Carotenoids, chlorophyll b and tocopherol in early green Merlot grape berries (Vitis vinifera) from well-watered vines

Whole berries without pedicels were collected about four weeks after flowering (E-L stage 31) from field-grown, well-watered Merlot vines and ground frozen. Carotenoids, chlorophyll b and tocopherols were extracted with chloroform and separated on a C30 column with photodiode-array detection, using authentic standards for quantification. At this stage the berry is still hard, green and photosynthetically active, so plastid pigments are expected.

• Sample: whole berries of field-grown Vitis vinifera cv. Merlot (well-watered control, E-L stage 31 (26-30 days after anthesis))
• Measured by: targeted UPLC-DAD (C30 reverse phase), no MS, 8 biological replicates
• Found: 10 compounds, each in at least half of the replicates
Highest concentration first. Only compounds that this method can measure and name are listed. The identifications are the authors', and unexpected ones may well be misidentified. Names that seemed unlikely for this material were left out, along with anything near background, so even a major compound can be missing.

Chlorophyll b; gamma-Tocopherol; Violaxanthin; Lutein; beta-Carotene; Neoxanthin; Lutein 5,6-epoxide; 9-cis-beta-Carotene; Antheraxanthin; Zeaxanthin.

Chlorophyll b heads the panel, which fits a green berry whose skin and flesh still hold active chloroplasts. Among the carotenoids, violaxanthin, lutein, beta-carotene and neoxanthin are the main ones, while the xanthophyll-cycle intermediates antheraxanthin and zeaxanthin are minor.